Liver metabolites of male C57BL/6J mice on a 30% cellulose diet versus a regular diet

Young male C57BL/6J mice ate ad libitum for two weeks, either the standard AIN-93G diet or a diet in which 30% of the macronutrients were replaced by cellulose. Cellulose is indigestible and poorly fermented, so it dilutes the energy content of the food. Liver extracts were compared by untargeted reverse-phase LC-MS in negative mode.

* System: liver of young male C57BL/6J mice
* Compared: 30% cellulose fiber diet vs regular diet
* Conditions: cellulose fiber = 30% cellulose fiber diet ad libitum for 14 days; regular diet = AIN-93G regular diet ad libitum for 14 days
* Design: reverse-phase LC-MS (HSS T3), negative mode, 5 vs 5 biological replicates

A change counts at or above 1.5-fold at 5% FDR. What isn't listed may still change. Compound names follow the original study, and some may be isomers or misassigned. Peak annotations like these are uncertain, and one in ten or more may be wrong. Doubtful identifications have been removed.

Of 227 compounds compared, 8 were higher and 7 lower in “cellulose fiber” than in “regular diet”.

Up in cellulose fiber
* Cer 18:1;O2/18:0 | 3.2×
* Phe-Thr | 3×
* LPI 18:2 | 2.3×
* LPG 18:2 | 2.1×
* LPG 18:1 | 1.7×
* SM 18:1;O2/18:0 | 1.6×
* Cer 18:1;O2/16:0 | 1.6×
* CDP-choline | 1.6×

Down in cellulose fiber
* 2-Oxoadipic acid | 2.2×
* Phe-Phe | 2.1×
* Glutaric acid | 2×
* 4-Guanidinobutanoic acid | 1.9×
* Glucosamine 6-phosphate | 1.9×
* Ile-Ile | 1.6×
* N-Acetylglutamic acid | 1.5×

Ceramides with 18:0 and 16:0 chains, and the matching 18:0 sphingomyelin, are higher on the cellulose diet. 2-Oxoadipic acid and glutaric acid are both lower; both are intermediates of lysine breakdown.